== Metabolites in proximal colon mucus of conventionally colonized mice (negative-ion LC-MS) ==

The mucus layer was scraped from the first centimetre of the colon of mice with a normal specific-pathogen-free microbiota, after the luminal content was discarded. Metabolites were extracted and profiled by untargeted reverse-phase LC-MS in negative ion mode, which favours acidic compounds such as fatty acids, organic acids and bile acids. The study asks how microbial metabolites, nicotinic acid among them, shape the regional identity of the colon along its length.

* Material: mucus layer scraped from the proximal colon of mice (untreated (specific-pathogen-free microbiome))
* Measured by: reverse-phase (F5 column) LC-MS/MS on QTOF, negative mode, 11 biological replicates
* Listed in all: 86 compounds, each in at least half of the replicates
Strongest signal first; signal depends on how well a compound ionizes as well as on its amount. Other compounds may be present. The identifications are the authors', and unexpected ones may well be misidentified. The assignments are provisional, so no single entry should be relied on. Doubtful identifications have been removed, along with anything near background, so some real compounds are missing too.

* Oleic acid
* Malic acid
* Uric acid
* Arachidonic acid
* Hypoxanthine
* Taurine
* Linoleic acid
* Docosahexaenoic acid
* Stearic acid
* N-Acetylneuraminic acid
* Glucose 6-phosphate
* Deoxycholic acid
* Palmitic acid
* Inosine
* Uracil
* Taurocholic acid
* EPA
* Pantothenic acid
* Xanthosine
* Sedoheptulose 7-phosphate
* Pyroglutamic acid
* Leucine
* Aspartic acid
* Galactose
* Tyrosine
* Glutamic acid
* Gluconic acid
* FA 22:4
* Isoleucine
* Pseudouridine
* Glutathione disulfide
* Tryptophan
* Glycerophosphoric acid
* Fumaric acid
* Phenylalanine
* Glucosamine 6-phosphate
* N-Acetylglutamic acid
* AMP
* Histidine
* Orotic acid
* 3-(3-Hydroxyphenyl)propanoic acid
* Nicotinic acid
* gamma-Glu-Leu
* Methionine
* FAD
* alpha-Linolenic acid
* FA 20:1
* Guanosine
* Glutamine
* Succinic acid
* 9-HODE
* GMP
* N-Acetylmethionine
* Sucrose
* Citrulline
* Glucuronic acid
* UMP
* Creatine
* FMN
* Serine
* Heptadecanoic acid
* Proline
* Ferulic acid
* Arachidic acid
* Riboflavin
* Carbamoylaspartic acid
* Arginine
* IMP
* Lignoceric acid
* Behenic acid
* Pentadecanoic acid
* Indole-3-carboxylic acid
* Kynurenic acid
* gamma-Glu-Met
* N2,N2-Dimethylguanosine
* 3-Hydroxyphenylacetic acid
* Protocatechuic acid
* dAMP
* dCMP
* 2-Hydroxyisocaproic acid
* Guanine
* Lithocholic acid
* Asparagine
* Glutathione
* Ile-Ile
* Phenylacetylglycine

Long-chain fatty acids (oleic, arachidonic, linoleic, docosahexaenoic) lead the list together with malic acid, uric acid, hypoxanthine and taurine. The bile acids deoxycholic acid, a bacterial product, and taurine-conjugated taurocholic acid are both among the more intense signals. Mucus scrapings will also carry epithelial cells and some luminal residue.